== Metabolite changes in human Hep-G2 cells after 2 h of the uncoupler FCCP (reversed-phase, positive mode) ==

Hep-G2 human hepatoblastoma cells were treated for 2 h with 53.4 µM FCCP, a concentration chosen to be just subtoxic, or with the DMSO vehicle. FCCP is a protonophore that collapses the mitochondrial proton gradient, uncoupling respiration from ATP synthesis. Cell extracts were measured by reversed-phase LC-MS in positive ion mode.

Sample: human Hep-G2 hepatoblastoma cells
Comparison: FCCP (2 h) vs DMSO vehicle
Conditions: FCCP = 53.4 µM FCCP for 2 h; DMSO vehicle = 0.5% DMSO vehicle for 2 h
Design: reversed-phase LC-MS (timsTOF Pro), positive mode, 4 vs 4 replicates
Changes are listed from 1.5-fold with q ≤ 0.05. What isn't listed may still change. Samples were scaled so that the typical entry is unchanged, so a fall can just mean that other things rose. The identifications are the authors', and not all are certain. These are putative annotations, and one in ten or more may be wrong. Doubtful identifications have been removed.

Of 72 compounds compared, 11 were higher and 6 lower in “FCCP” than in “DMSO vehicle”.

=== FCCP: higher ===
CAR 14:0	16-fold, q=6e-05
CAR 18:1	9.8-fold, q=7e-08
CAR 16:0	6.9-fold, q=4e-07
CAR 6:0	2.3-fold, q=7e-07
gamma-Glu-Leu	2.2-fold, q=4e-07
Glu-Phe	2-fold, q=1e-06
Glu-Tyr	1.9-fold, q=4e-06
S-Adenosylmethionine	1.7-fold, q=7e-05
Oleoyl ethanolamide	1.5-fold, q=0.0006
CAR 3:0	1.5-fold, q=1e-05
Arginine	1.5-fold, q=7e-05

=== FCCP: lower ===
Sphinganine	9.3-fold, q=2e-08
Sphingosine	6.8-fold, q=3e-09
Glutathione disulfide	4.3-fold, q=1e-06
UMP	2-fold, q=5e-05
LPC 18:2	1.8-fold, q=0.006
gamma-Glu-Glu	1.6-fold, q=0.0009

Myristoyl-, oleoyl- and palmitoylcarnitine rise several-fold. The sphingoid bases sphinganine and sphingosine fall most among the decreases, together with glutathione disulfide. The acylcarnitine rise recurs with other mitochondrial toxicants.